Small molecules in the ileal contents of saline-injected broiler chickens (negative-mode LC-MS)

Ileal contents (the digesta and its microbial community) were collected from 17-day-old male Arbor Acres broilers that had received intraperitoneal saline on days 14 to 16, as the unstressed control in a study of lipopolysaccharide-induced immune stress. Half of these birds ate a basal diet and half ate the same diet with 1000 mg/kg chlorogenic acid, a plant polyphenol made of caffeic acid esterified to quinic acid. Their profiles are combined here. Metabolites were surveyed by untargeted reverse-phase LC-MS/MS in negative ion mode.

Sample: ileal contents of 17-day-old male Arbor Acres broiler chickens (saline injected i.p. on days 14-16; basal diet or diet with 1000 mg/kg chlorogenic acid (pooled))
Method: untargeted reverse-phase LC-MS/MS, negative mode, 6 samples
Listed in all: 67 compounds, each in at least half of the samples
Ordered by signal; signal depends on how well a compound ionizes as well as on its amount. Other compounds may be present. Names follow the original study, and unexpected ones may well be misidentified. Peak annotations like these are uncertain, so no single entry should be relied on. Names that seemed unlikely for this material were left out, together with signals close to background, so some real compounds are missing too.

1. Succinic acid
2. Arachidonic acid
3. Genistein
4. Pantothenic acid
5. Chenodeoxycholic acid
6. Xylose
7. Docosahexaenoic acid
8. Docosapentaenoic acid
9. N-Acetylaspartic acid
10. Tyrosine
11. 4-Pyridoxic acid
12. Mannose
13. FA 20:2
14. Palmitic acid
15. Caffeic acid
16. N-Acetylneuraminic acid
17. Uracil
18. Glycitein
19. Glucuronic acid
20. N-Acetylglucosamine
21. 13-HODE
22. Uric acid
23. Aspartic acid
24. 2-Oxoglutaric acid
25. Stachyose
26. Malic acid
27. Taurocholic acid
28. Ketoleucine
29. Azelaic acid
30. Taurodeoxycholic acid
31. Histidine
32. Xanthine
33. Citric acid
34. Uridine
35. Genistin
36. Ornithine
37. Ala-Pro
38. 3-Methyl-2-oxobutanoic acid
39. Urocanic acid
40. Adenine
41. LPA 16:0
42. Acetylglycine
43. Ala-Leu
44. Citrulline
45. Ferulic acid
46. 3-Methyl-2-oxovaleric acid
47. 4-Hydroxycinnamic acid
48. Quinic acid
49. Ala-Tyr
50. Glyceric acid
51. Tryptophan
52. Thr-Phe
53. Glu-Thr
54. Nicotinic acid
55. Phenylpyruvic acid
56. 2-Oxo-4-methylthiobutanoic acid
57. LPC 18:2
58. Daidzein
59. CAR 2:0
60. Deoxyguanosine
61. 3-Hydroxyphenylacetic acid
62. Arabitol
63. 3-Hydroxyanthranilic acid
64. S-Adenosylhomocysteine
65. Hippuric acid
66. Deoxyinosine
67. Sedoheptulose

Several identifications, including genistein, genistin, glycitein, daidzein and stachyose, are typical of soybean-based feed and point to diet-derived material in the digesta. Bile acids such as chenodeoxycholic, taurocholic and taurodeoxycholic acid reflect biliary secretion into the small intestine. Caffeic and quinic acid are the building blocks of chlorogenic acid, and half of these birds were fed it, so their levels may partly reflect the supplement.